**3-Hydroxyphenylacetic acid sulfate**

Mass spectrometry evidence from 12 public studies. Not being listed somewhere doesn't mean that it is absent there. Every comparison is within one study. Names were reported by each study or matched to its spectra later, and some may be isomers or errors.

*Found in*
blood serum (Mus musculus); 5 studies
urine (Homo sapiens); 3 studies
blood plasma (Mus musculus); 2 studies
blood serum (Moschus berezovskii); 1 study
cecal contents (Mus musculus); 1 study
fetal serum (Mus musculus); 1 study

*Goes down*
ultra-processed diet vs unprocessed diet (2 weeks each, crossover) [urine (spot and 24-h) of adults in an inpatient feeding trial]: 5.4-fold (n=20)